**N-Glycolylneuraminic acid**

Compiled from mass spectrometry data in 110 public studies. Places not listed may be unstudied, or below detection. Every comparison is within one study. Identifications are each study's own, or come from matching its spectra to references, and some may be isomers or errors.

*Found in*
• blood serum (Mus musculus)  19 studies
• liver (Mus musculus)  18 studies
• feces (Mus musculus)  9 studies
• blood plasma (Mus musculus)  7 studies
• cecal contents (Mus musculus)  4 studies
• heart (Mus musculus)  3 studies
• feces (Bos taurus)  2 studies
• blood serum (Bos taurus)  2 studies
• lung (Mus musculus)  2 studies
• colon (Mus musculus)  2 studies
• gastrocnemius muscle (Mus musculus)  2 studies
• quadriceps muscle (Mus musculus)  2 studies
• brain (Mus musculus)  2 studies
• cecal contents (Rattus norvegicus)  2 studies
• blood serum (Rattus norvegicus)  2 studies
• blood serum (Sus scrofa)  2 studies
• colon contents (Sus scrofa)  2 studies
• jejunum (Bos grunniens)  1 study
• jejunum (Bos grunniens with Escherichia coli)  1 study
• jejunum (Bos grunniens with Escherichia coli with Pediococcus pentosaceus)  1 study
• rectal contents (Bos taurus)  1 study
• feces (Capra hircus)  1 study
• ovary (Capra hircus)  1 study
• uterus (Capra hircus)  1 study
• antler tip mesenchyme (Cervus nippon)  1 study
• feces (Felis catus)  1 study
• HEK293 cells (Homo sapiens)  1 study
• PC-3M cells (Homo sapiens)  1 study
• feces (Homo sapiens)  1 study
• patient-derived xenograft tumor (Homo sapiens with Mus musculus)  1 study
• MCF-7 cells (Homo sapiens)  1 study
• MDA-MB-231 cells (Homo sapiens)  1 study
• glioblastoma xenograft (Homo sapiens with Mus musculus)  1 study
• Panc 10.05 cells (Homo sapiens)  1 study
• cecal contents (Mus musculus with Clostridioides difficile)  1 study
• duodenal contents (Mus musculus)  1 study
• jejunal contents (Mus musculus)  1 study
• ileal contents (Mus musculus)  1 study
• colon contents (Mus musculus)  1 study
• oral squamous cell carcinoma (Mus musculus)  1 study
• femur (Mus musculus)  1 study
• tumor-associated macrophages (Mus musculus)  1 study
• 4T1 tumor (Mus musculus)  1 study
• MSIE cells (Mus musculus)  1 study
• intestine (Mus musculus)  1 study
• gut contents (Mus musculus)  1 study
• kidney (Mus musculus)  1 study
• epididymal white adipose tissue (Mus musculus)  1 study
• skeletal muscle (Mus musculus)  1 study
• visceral white adipose tissue (Mus musculus)  1 study
• prostate (Mus musculus)  1 study
• placenta (Mus musculus)  1 study
• fetal serum (Mus musculus)  1 study
• cerebral cortex (Mus musculus)  1 study
• embryonic fibroblasts (Mus musculus)  1 study
• macrophages (Mus musculus)  1 study
• striatum (Mus musculus)  1 study
• bone marrow monocytes (Mus musculus)  1 study
• blood plasma (Rattus norvegicus)  1 study
• liver (Rattus norvegicus)  1 study
• urine (Rattus norvegicus)  1 study
• blood plasma (Sus scrofa)  1 study
• milk (Sus scrofa)  1 study
• heart (Sus scrofa)  1 study
• jejunal contents (Sus scrofa)  1 study

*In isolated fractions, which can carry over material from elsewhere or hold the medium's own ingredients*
• duodenum, mucus (Camelus bactrianus)  1 study
• jejunum, mucus (Camelus bactrianus)  1 study
• ileum, mucus (Camelus bactrianus)  1 study

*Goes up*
• brain tissue (cortex, hippocampus and thalamus) of male C57BL/6J mice | stroke ipsilateral vs sham, 1 day | 2.5-fold (n=6)
• mid-brain segment including basal ganglia of C57BL/6 mice | postnatal day 56 vs postnatal day 21, vehicle-treated | 1.6-fold (n=6)
• splenic CD8+ T cells from 8-week-old C57BL/6J mice, cultured in vitro | 24 h activation vs naive (0 h) | 1.6-fold (n=3)
• splenic CD8+ T cells from 8-week-old C57BL/6J mice, cultured in vitro | 48 h activation vs naive (0 h) | 2.1-fold (n=3)
• cecal content of 7-week-old female C57BL/6 mice | Envigo (hyperparasitemia-susceptible) vs Jackson (resistant) vendor mice | 1.6-fold (n=6)
• hearts of 15-week-old male FVB mice | ErbB2 knock-in plus ERRα knockout vs wild type | 2.1-fold (n=8)
• hearts of 15-week-old male FVB mice | ErbB2 knock-in plus ERRα knockout vs ErbB2 knock-in alone | 1.5-fold (n=8)
• kidney of adult male C57BL/6 mice | unilateral ischemia-reperfusion vs sham surgery (day 10) | 2.8-fold (n=4)
• lung tissue of mice | LPS-induced acute lung injury vs PBS | 1.7-fold (n=10)

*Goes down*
• intestine of C57BL/6 mice | LPS-induced sepsis vs untreated | 1.8-fold (n=7)
• dorsolateral prostate lobes of 24-week-old FVB mice | Hi-MYC vs wild type, both on control diet | 1.9-fold (n=6)

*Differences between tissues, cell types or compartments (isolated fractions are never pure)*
• brain tissue (cortex, hippocampus and thalamus) of male C57BL/6J mice | ipsilateral vs contralateral hemisphere, 1 day after stroke | 2.1-fold higher (n=7)
• Camelus bactrianus mucus | ileal vs duodenal Peyer's patches | 2.5-fold lower (n=6)